## Metabolites identified in a four-strain cloud-water microbial assemblage incubated in synthetic cloud water

A mixed assemblage of microbes first isolated from cloud water was suspended at low cell density in synthetic cloud water, with formaldehyde as the carbon source. The assemblage was one basidiomycete yeast (Dioszegia hungarica) and three bacteria (Pseudomonas syringae, Pseudomonas graminis and a Rhodococcus strain). It was incubated for a few hours under conditions mimicking either a winter-night cloud (5 °C, dark) or a summer-day cloud (17 °C, artificial sunlight, added hydrogen peroxide). Cell pellets were extracted and profiled by reverse-phase liquid chromatography–mass spectrometry in positive ion mode. This page lists identified compounds whose abundance differed between the two conditions.

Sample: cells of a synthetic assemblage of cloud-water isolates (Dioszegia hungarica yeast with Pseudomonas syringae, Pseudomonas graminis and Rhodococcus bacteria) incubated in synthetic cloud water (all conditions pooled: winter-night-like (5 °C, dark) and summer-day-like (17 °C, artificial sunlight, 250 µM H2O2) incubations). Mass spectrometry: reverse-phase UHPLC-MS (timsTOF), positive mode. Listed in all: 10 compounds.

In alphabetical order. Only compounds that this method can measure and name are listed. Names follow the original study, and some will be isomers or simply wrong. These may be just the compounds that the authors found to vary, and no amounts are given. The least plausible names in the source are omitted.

Anthranilic acid
CAR 2:0
CAR 4:0
CAR 5:0
Glutamic acid
Isoleucine
Methionine sulfoxide
N6-Acetyllysine
Pantothenic acid
Pyridoxal

Three short-chain acylcarnitines (acetylcarnitine and C4 and C5 acylcarnitines) were identified; in eukaryotes such as the yeast, these carnitine esters are linked to moving acyl groups into mitochondria. Methionine sulfoxide is the oxidised form of methionine, which cells can repair enzymatically, though it can also form during sample handling. Because the extract comes from a mixture of four organisms, these compounds cannot be assigned to a particular species from the metabolite data alone.